Title: Fatty acids in Candida auris lacking the zinc finger factor BCR1/GFC1, on glucose

A Candida auris strain lacking the gene annotated BCR1 was compared with its wild-type parent, both grown on glucose (YPD) agar. The study calls this C2H2 zinc finger transcription factor GFC1 and reports that losing it causes a rod-like, filamentation-competent cell form and enhances fatty acid β-oxidation. Total fatty acids were measured as methyl esters by targeted GC-MS/MS.

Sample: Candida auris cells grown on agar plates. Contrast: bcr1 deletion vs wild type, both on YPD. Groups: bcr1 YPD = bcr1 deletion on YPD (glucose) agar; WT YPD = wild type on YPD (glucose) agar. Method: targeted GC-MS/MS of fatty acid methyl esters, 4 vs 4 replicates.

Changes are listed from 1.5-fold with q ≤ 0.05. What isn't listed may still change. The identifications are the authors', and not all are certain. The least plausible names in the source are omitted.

Of 8 compounds compared, 6 were higher and none lower in “bcr1 YPD” than in “WT YPD”.

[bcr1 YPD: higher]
Linoleic acid: 2.7×, 4/4 agree; Lauric acid: 1.9×, 4/4 agree; Palmitoleic acid: 1.9×, 4/4 agree; Oleic acid: 1.8×, 4/4 agree; Myristic acid: 1.6×, 4/4 agree; Palmitic acid: 1.5×, 4/4 agree.

All the fatty acids listed are higher in the deletion. Linoleic acid rises most, and the shorter-chain lauric and myristic acids rise as well. Much of this resembles the shift seen in wild-type cells grown on glycerol.